Title: Metabolites of Paris fargesii rhizome (negative ion mode)

Paris fargesii is a perennial herb of the family Melanthiaceae. Like its relatives, its rhizome is a source of polyphyllins, the steroidal saponins (glycosides of diosgenin or pennogenin) that are the main active compounds of the Chinese medicine Chonglou. Rhizomes from 7-year-old plants were frozen, freeze-dried and extracted in aqueous methanol. The extracts were profiled by targeted LC-MS/MS in negative ion mode.

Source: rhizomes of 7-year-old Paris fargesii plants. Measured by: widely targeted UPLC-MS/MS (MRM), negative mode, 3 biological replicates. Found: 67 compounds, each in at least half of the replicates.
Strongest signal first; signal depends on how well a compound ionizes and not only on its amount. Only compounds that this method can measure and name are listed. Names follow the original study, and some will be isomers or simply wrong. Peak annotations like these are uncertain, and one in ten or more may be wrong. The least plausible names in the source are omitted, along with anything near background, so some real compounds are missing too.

Gluconic acid; Succinic acid (tentative); Citric acid; UDP-xylose; Isocitric acid; Raffinose (tentative); Linolenic acid (tentative); Uracil; Galactinol; Citramalic acid; Orotic acid; Fumaric acid (tentative); Phosphoenolpyruvic acid; Glucose 6-phosphate (tentative); Threonic acid; Galactose (tentative); Glucose (tentative); Mannose (tentative).
N-Acetylglutamic acid; Fructose (tentative); Azelaic acid; Glycerophosphoinositol; 4-Hydroxybenzoic acid; Maltose (tentative); Pantothenic acid (tentative); Sucrose (tentative); Trehalose (tentative); Phe-Val; Malonic acid; 2-Oxoglutaric acid; 1-O-p-Coumaroyl-glucose (tentative); ADP; 4-Hydroxybenzaldehyde; Galacturonic acid (tentative); Glutathione disulfide; Glucuronic acid (tentative).
MGMG 18:2; Arachidic acid; UMP; Glyceric acid; Phosphoethanolamine; Pennogenin 3-O-rhamnosyl-(1->4)-rhamnosyl-(1->2)-glucoside; Arabinose (tentative); Polyphyllin VII; Lauric acid; Ferulic acid (tentative); Dehydroascorbic acid; Pyroglutamic acid (tentative); Alanine; GDP-mannose; UDP; Caffeic acid; Protocatechuic acid (tentative); 3-Dehydroshikimic acid.
Xanthosine; Sinapic acid; 1-O-Feruloyl-glucose (tentative); Allantoin; 9-HODE (tentative); 12,13-DiHOME; 13-HODE (tentative); Chlorogenic acid (tentative); FA 16:1 (tentative); 9,10,13-TriHOME; Uridine; Cysteine; Gracillin.

Organic acids lead the list (gluconic, succinic, citric and isocitric acids), followed by sugars and the raffinose-pathway compounds raffinose and galactinol. Steroidal saponins such as polyphyllin VII and gracillin give only small signals in this mode. Signal depends on how well each compound ionizes, so ranks between chemical classes are not a guide to amount.